**Tyr-Gly**

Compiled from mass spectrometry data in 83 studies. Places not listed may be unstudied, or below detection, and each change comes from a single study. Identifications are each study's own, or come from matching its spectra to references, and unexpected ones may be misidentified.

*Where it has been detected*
  feces (Homo sapiens)	5 studies
  liver (Mus musculus)	5 studies
  feces (Mus musculus)	5 studies
  intestinal contents (Larimichthys crocea)	2 studies
  cecal contents (Mus musculus)	2 studies
  colon (Mus musculus)	2 studies
  quadriceps muscle (Mus musculus)	2 studies
  brain (Mus musculus)	2 studies
  salivary gland (Aedes aegypti)	1 study
  whole plant (Arabidopsis thaliana)	1 study
  liver (Bos grunniens)	1 study
  feces (Bos taurus)	1 study
  rumen fluid (Capra hircus)	1 study
  hindgut (Cyprinus carpio)	1 study
  hindgut (Cyprinus carpio with Aeromonas hydrophila)	1 study
  intestinal contents (Cyprinus carpio)	1 study
  intestine (Eleutheronema tetradactylum)	1 study
  liver (Eleutheronema tetradactylum)	1 study
  cultured cells (Escherichia coli)	1 study
  feces (Felis catus)	1 study
  cecal contents (Gallus gallus)	1 study
  cecum (Gallus gallus)	1 study
  blood serum (Homo sapiens)	1 study
  HEK293 cells (Homo sapiens)	1 study
  HONE-1 cells (Homo sapiens)	1 study
  colorectal tumor (Homo sapiens)	1 study
  vagina (Homo sapiens)	1 study
  blood plasma (Homo sapiens)	1 study
  colostrum (Homo sapiens)	1 study
  saliva (Homo sapiens)	1 study
  A2780/DDP cells (Homo sapiens)	1 study
  bronchial epithelial lining fluid (Homo sapiens)	1 study
  sputum (Homo sapiens)	1 study
  Ramos cells (Homo sapiens)	1 study
  PC-3M cells (Homo sapiens)	1 study
  skin (Homo sapiens)	1 study
  patient-derived xenograft tumor (Homo sapiens with Mus musculus)	1 study
  breast tumor (Homo sapiens)	1 study
  leukocytes (Homo sapiens)	1 study
  MCF-7 cells (Homo sapiens)	1 study
  glioblastoma xenograft (Homo sapiens with Mus musculus)	1 study
  pancreas (Homo sapiens)	1 study
  hepatopancreas (Macrobrachium rosenbergii)	1 study
  seed (Medicago truncatula)	1 study
  intestinal contents (Micropterus salmoides)	1 study
  intestinal contents (Mus musculus)	1 study
  4T1 tumor (Mus musculus)	1 study
  MSIE cells (Mus musculus)	1 study
  gastrocnemius muscle (Mus musculus)	1 study
  lung (Mus musculus)	1 study
  gut contents (Mus musculus)	1 study
  NIH-3T3 cells (Mus musculus)	1 study
  embryonic stem cells (Mus musculus)	1 study
  prostate (Mus musculus)	1 study
  placenta (Mus musculus)	1 study
  embryonic fibroblasts (Mus musculus)	1 study
  bone marrow-derived macrophages (Mus musculus)	1 study
  striatum (Mus musculus)	1 study
  longissimus dorsi muscle (Oryctolagus cuniculus)	1 study
  longissimus dorsi muscle (Ovis aries)	1 study
  flower (Piper sarmentosum)	1 study
  fruit (Piper sarmentosum)	1 study
  root (Piper sarmentosum)	1 study
  stem (Piper sarmentosum)	1 study
  hemolymph (Plagiodera versicolora)	1 study
  colon (Rattus norvegicus)	1 study
  lung (Rattus norvegicus)	1 study
  heart (Sus scrofa)	1 study
  anther (Triticum aestivum with Fusarium graminearum)	1 study
  fermented vegetable (microbial community with Brassica napus with Allium chrysanthum)	1 study

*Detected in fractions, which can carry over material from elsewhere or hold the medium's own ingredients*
  cell suspension culture, soluble fraction (Arabidopsis thaliana)	1 study
  cultured cells, culture medium (Bacillus sp. HC-1)	1 study
  cultured cells, culture medium (Enterococcus faecium)	1 study
  cultured cells, culture medium (Gordonia sp. HAEJ-1)	1 study
  leaf surface, surface exudates (Lactuca sativa with Escherichia coli)	1 study
  cultured cells, culture medium (Leucobacter sp. HA-1 with Bacillus sp. HC-1)	1 study
  cultured cells, culture medium (Leucobacter sp. HA-1 with Gordonia sp. HAEJ-1)	1 study
  cultured cells, culture medium (Limosilactobacillus fermentum)	1 study
  root, root exudates (Musa acuminata)	1 study
  cultured cells, culture medium (Rhizopus microsporus)	1 study
  cultured cells, extracellular vesicles (Shewanella oneidensis)	1 study

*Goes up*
  Pkm2 knockout (4-hydroxytamoxifen-induced Cre-ER) vs wild type — immortalized mouse embryonic fibroblasts (Pkm2 floxed, Cre-ER) — 3-fold (n=4)
  antibiotic treatment vs untreated — feces of female C57BL/6J mice — 1.6-fold (n=8)
  fermentation day 5 vs day 0 — Huang Suan fermented vegetable made from young rapeseed pods and Allium chrysanthum — 8-fold (n=3)
  fermentation day 10 vs day 0 — Huang Suan fermented vegetable made from young rapeseed pods and Allium chrysanthum — 6.2-fold (n=3)
  fermentation day 15 vs day 0 — Huang Suan fermented vegetable made from young rapeseed pods and Allium chrysanthum — 6-fold (n=3)
  fermentation day 20 vs day 0 — Huang Suan fermented vegetable made from young rapeseed pods and Allium chrysanthum — 5.2-fold (n=3)
  cigarette smoke vs filtered air, 6 months — lung of female ApoE-/- mice — 1.6-fold (n=9)
  PDAC tumor vs non-tumor pancreatic tissue — pancreatic tissue from patients with pancreatic ductal adenocarcinoma — 2.1-fold (n=33)
  Hi-MYC vs wild type, both on control diet — dorsolateral prostate lobes of 24-week-old FVB mice — 2.3-fold (n=6)
  Hi-MYC vs wild type, both on high-fat diet — dorsolateral prostate lobes of 24-week-old FVB mice — 3.1-fold (n=6)

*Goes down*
  KMT9α siRNA knockdown vs control siRNA (72 h) — human PC-3M prostate cancer cells — 5-fold (n=6)
  acute wound edge day 1 vs unwounded skin — skin biopsies from the lower leg of older human adults — 2.7-fold (n=13)
  acute wound edge day 7 vs unwounded skin — skin biopsies from the lower leg of older human adults — 2.1-fold (n=13)